Plasma metabolites in adults with mild influenza A (positive ion mode)

Blood plasma from adults with laboratory-confirmed influenza A and a mild clinical course was extracted with cold methanol. The extracts were analysed by untargeted liquid chromatography–mass spectrometry in positive ion mode. This mode favours choline-containing lipids, carnitines and nitrogenous small molecules.

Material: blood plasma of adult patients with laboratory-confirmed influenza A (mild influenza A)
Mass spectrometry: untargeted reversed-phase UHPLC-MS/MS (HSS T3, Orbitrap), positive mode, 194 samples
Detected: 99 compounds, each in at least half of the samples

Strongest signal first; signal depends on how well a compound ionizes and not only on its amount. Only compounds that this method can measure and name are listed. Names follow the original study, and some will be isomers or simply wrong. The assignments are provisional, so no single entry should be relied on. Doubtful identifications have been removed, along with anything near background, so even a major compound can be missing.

| rank | compound | detected in |
| --- | --- | --- |
| 1 | PC 18:0_18:2 | 194/194 |
| 2 | PC 18:0_20:4 | 194/194 |
| 3 | LPC 16:0 | 194/194 |
| 4 | SM 18:1;O2/16:0 | 194/194 |
| 5 | LPC 18:0 | 194/194 |
| 6 | PC 18:0_20:3 | 194/194 |
| 7 | PC P-16:0/20:4 | 194/194 |
| 8 | LPC 18:1 | 194/194 |
| 9 | Isoleucine | 194/194 |
| 10 | LPC 22:6 | 194/194 |
| 11 | SM 18:1;O2/18:1 | 194/194 |
| 12 | CAR 2:0 | 194/194 |
| 13 | PC P-18:0/18:2 | 194/194 |
| 14 | PC 18:0_22:5 | 194/194 |
| 15 | Carnitine | 194/194 |
| 16 | PE P-18:1/22:6 | 194/194 |
| 17 | Glycodeoxycholic acid | 194/194 |
| 18 | CAR 10:1 | 194/194 |
| 19 | LPC 16:1 | 194/194 |
| 20 | CAR 10:0 | 194/194 |
| 21 | LPC 17:0 | 194/194 |
| 22 | CAR 18:1 | 194/194 |
| 23 | CAR 18:2 | 194/194 |
| 24 | LPC O-16:0 | 194/194 |
| 25 | LPC P-16:0 | 194/194 |
| 26 | LPC 20:3 | 194/194 |
| 27 | Sphinganine | 194/194 |
| 28 | LPC P-18:0 | 194/194 |
| 29 | gamma-Glu-Leu | 194/194 |
| 30 | CAR 8:0 | 194/194 |
| 31 | Proline | 194/194 |
| 32 | LPC 22:5 | 194/194 |
| 33 | LPC 14:0 | 194/194 |
| 34 | LPC 18:3 | 194/194 |
| 35 | CAR 4:0 | 194/194 |
| 36 | gamma-Glu-Val | 194/194 |
| 37 | LPE 18:2 | 194/194 |
| 38 | CAR 14:2 | 194/194 |
| 39 | Glycocholic acid | 194/194 |
| 40 | CAR 12:0 | 194/194 |
| 41 | LPC 20:2 | 194/194 |
| 42 | LPE 22:6 | 194/194 |
| 43 | LPE 16:0 | 194/194 |
| 44 | LPE 18:1 | 194/194 |
| 45 | LPE 18:0 | 194/194 |
| 46 | CAR 6:0 | 194/194 |
| 47 | SM 18:1;O2/20:0 | 181/194 |
| 48 | LPC 22:4 | 194/194 |
| 49 | Creatinine | 194/194 |
| 50 | LPE P-16:0 | 194/194 |
| 51 | LPC 15:0 | 194/194 |
| 52 | 2-Methylbutyrylcarnitine | 194/194 |
| 53 | CAR 14:0 | 194/194 |
| 54 | Kynurenine | 194/194 |
| 55 | LPC 20:1 | 194/194 |
| 56 | gamma-Glu-Phe | 194/194 |
| 57 | CMPF | 194/194 |
| 58 | Glutamine | 194/194 |
| 59 | Paraxanthine | 159/194 |
| 60 | LPE P-18:0 | 194/194 |
| 61 | CAR 3:0 | 194/194 |
| 62 | Glycerophosphocholine | 194/194 |
| 63 | Pyroglutamic acid | 194/194 |
| 64 | Glutamic acid | 194/194 |
| 65 | Ergothioneine | 194/194 |
| 66 | 5'-Methylthioadenosine | 190/194 |
| 67 | CAR 14:0;OH | 194/194 |
| 68 | Theobromine | 194/194 |
| 69 | Glutarylcarnitine | 194/194 |
| 70 | N1-Methyl-4-pyridone-3-carboxamide | 194/194 |
| 71 | gamma-Glu-Tyr | 194/194 |
| 72 | ADMA or SDMA | 194/194 |
| 73 | Alanine | 194/194 |
| 74 | 9-HODE | 192/194 |
| 75 | 1-Methyladenosine | 194/194 |
| 76 | CAR 4:0;OH | 191/194 |
| 77 | Cholic acid | 168/194 |
| 78 | LPC 20:0 | 172/194 |
| 79 | Homoarginine | 193/194 |
| 80 | 3-Methylglutarylcarnitine | 194/194 |
| 81 | Gly-Pro | 184/194 |
| 82 | Corticosterone | 178/194 |
| 83 | LPE 20:5 | 144/194 |
| 84 | 7-Methylguanine | 194/194 |
| 85 | Xanthine | 194/194 |
| 86 | Kynurenic acid | 194/194 |
| 87 | Uracil | 194/194 |
| 88 | N-Acetylphenylalanine | 194/194 |
| 89 | Pseudouridine | 194/194 |
| 90 | 1-Methylguanosine | 194/194 |
| 91 | N-Acetyltryptophan | 193/194 |
| 92 | N-Lactoyl-phenylalanine | 194/194 |
| 93 | Trigonelline | 194/194 |
| 94 | Androsterone glucuronide | 194/194 |
| 95 | 4-Pyridoxic acid | 186/194 |
| 96 | Etiocholanolone glucuronide | 125/194 |
| 97 | N6-Acetyllysine | 192/194 |
| 98 | Urocanic acid | 183/194 |
| 99 | Indole-3-acetic acid | 121/194 |

Phosphatidylcholines and lysophosphatidylcholines dominate the top of the list, as expected for plasma in positive mode, with sphingomyelins close behind. A long series of acylcarnitines, from acetylcarnitine to C18 species, reflects fatty acid transport. Paraxanthine and theobromine come from coffee, tea or chocolate in the diet.